PC 14:0_18:2

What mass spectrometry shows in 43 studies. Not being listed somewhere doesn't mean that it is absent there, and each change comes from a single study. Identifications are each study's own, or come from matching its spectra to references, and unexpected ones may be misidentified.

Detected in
  blood plasma (Homo sapiens)  7 studies
  blood serum (Homo sapiens)  5 studies
  liver (Mus musculus)  4 studies
  blood plasma (Bos taurus)  2 studies
  blood serum (Mus musculus)  2 studies
  skin (Anas platyrhynchos)  1 study
  kidney marrow (Danio rerio)  1 study
  blood (Homo sapiens)  1 study
  HEC-1-B cells (Homo sapiens)  1 study
  breast milk (Homo sapiens)  1 study
  gastric cancer cell lines (Homo sapiens)  1 study
  breast (Homo sapiens)  1 study
  blood plasma (Homo sapiens with Trypanosoma brucei)  1 study
  uterine fluid (Homo sapiens)  1 study
  follicular fluid (Homo sapiens)  1 study
  SW1990 cells (Homo sapiens)  1 study
  breast cancer cell lines (Homo sapiens)  1 study
  feces (Mus musculus)  1 study
  skin wound (Mus musculus)  1 study
  MC3T3-E1 cells (Mus musculus)  1 study
  milk (Mus musculus)  1 study
  subcutaneous adipose tissue (Mus musculus)  1 study
  kidney (Mus musculus)  1 study
  retina (Mus musculus)  1 study
  blood serum (Rattus norvegicus)  1 study
  backfat (Sus scrofa)  1 study
  abdominal subcutaneous adipose tissue (Sus scrofa)  1 study
  perivascular adipose tissue (Sus scrofa)  1 study
  bone marrow adipose tissue (Sus scrofa)  1 study
  mesenteric adipose tissue (Sus scrofa)  1 study
  epicardial adipose tissue (Sus scrofa)  1 study
  omental adipose tissue (Sus scrofa)  1 study
  subcutaneous adipose tissue (Sus scrofa)  1 study
  intermuscular adipose tissue (Sus scrofa)  1 study
  mammary adipose tissue (Sus scrofa)  1 study
  perirenal adipose tissue (Sus scrofa)  1 study
  retroperitoneal adipose tissue (Sus scrofa)  1 study
  liver (Sus scrofa)  1 study
  larva (Tenebrio molitor)  1 study
  berry (Vitis vinifera)  1 study

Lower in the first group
  high-fat diet vs normal diet, both with vehicle, in abdominal subcutaneous adipose tissue of C57BL/6J mice: 2× (n=6)